Metabolites identified in Escherichia coli cell pellets by reverse-phase LC-MS/MS

Escherichia coli was grown in LB broth to mid-exponential phase, then resuspended in fresh LB with or without the feed additive cyromazine for four hours before the cells were washed and pelleted. Cyromazine is a triazine insect growth regulator that is common in livestock feces, and the wider study asks whether it promotes conjugative transfer of the SXT integrative conjugative element, which carries antibiotic resistance genes. Metabolites were extracted in aqueous methanol and annotated by accurate mass and fragmentation against spectral databases. This page lists names reported across treated and untreated cells together.

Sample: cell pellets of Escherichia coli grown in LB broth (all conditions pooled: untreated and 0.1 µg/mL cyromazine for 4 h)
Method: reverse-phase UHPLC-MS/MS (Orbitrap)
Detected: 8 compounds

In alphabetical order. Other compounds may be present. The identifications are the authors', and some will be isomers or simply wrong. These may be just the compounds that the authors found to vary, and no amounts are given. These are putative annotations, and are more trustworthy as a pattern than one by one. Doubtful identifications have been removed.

5'-Methylthioadenosine
Agmatine
Alanine
Glucosamine 6-phosphate
Glutathione disulfide
N2-Succinylornithine
PE 14:0_16:0
S-Adenosylmethionine

Several names belong to well-known bacterial pathways. S-adenosylmethionine and 5'-methylthioadenosine are linked through methyl-group and polyamine metabolism, while agmatine and N2-succinylornithine are intermediates of arginine breakdown in E. coli. The list is short and carries no amounts, so it gives no sense of relative abundance.